== Amino acids and biogenic amines in fasting serum of untrained healthy men at rest ==

Venous blood serum was taken from healthy, untrained adult men who had eaten a standardized diet the day before, skipped exercise for a day and fasted overnight. They served as the sedentary reference group in a study comparing sprinters, endurance athletes and natural bodybuilders. Samples were drawn at rest before a graded cycling test to exhaustion. This panel covers the amino acids and biogenic amines quantified by liquid chromatography in a commercial targeted kit; lipids, acylcarnitines and hexose were measured separately.

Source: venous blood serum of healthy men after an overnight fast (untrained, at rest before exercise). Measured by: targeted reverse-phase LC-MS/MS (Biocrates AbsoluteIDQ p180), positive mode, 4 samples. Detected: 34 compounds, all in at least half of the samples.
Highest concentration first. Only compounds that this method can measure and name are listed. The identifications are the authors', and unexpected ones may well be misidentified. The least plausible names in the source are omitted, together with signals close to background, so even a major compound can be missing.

rank	name	detected_in
1	Glutamine	4/4
2	Alanine	4/4
3	Valine	4/4
4	Glycine	4/4
5	Proline	4/4
6	Leucine	4/4
7	Lysine	4/4
8	Threonine	4/4
9	Taurine	4/4
10	Serine	4/4
11	Creatinine	4/4
12	Isoleucine	4/4
13	Arginine	4/4
14	Histidine	4/4
15	Phenylalanine	4/4
16	Tryptophan	4/4
17	Ornithine	4/4
18	Tyrosine	4/4
19	Glutamic acid	4/4
20	Asparagine	4/4
21	Citrulline	4/4
22	Methionine	4/4
23	Aspartic acid	4/4
24	trans-4-Hydroxyproline	4/4
25	Kynurenine	4/4
26	N-Acetylornithine	4/4
27	Serotonin	4/4
28	2-Aminoadipic acid	4/4
29	ADMA	4/4
30	SDMA	4/4
31	Methionine sulfoxide	4/4
32	Putrescine	4/4
33	Spermidine	4/4
34	DOPA	3/4

Glutamine makes up the largest share, followed by alanine, the branched-chain amino acid valine and glycine, which fits the fasted state, when muscle exports glutamine and alanine. Serotonin in serum comes largely from platelets that release it during clotting, so its level partly reflects sample handling. Polyamines such as putrescine and spermidine and DOPA appear only at trace levels.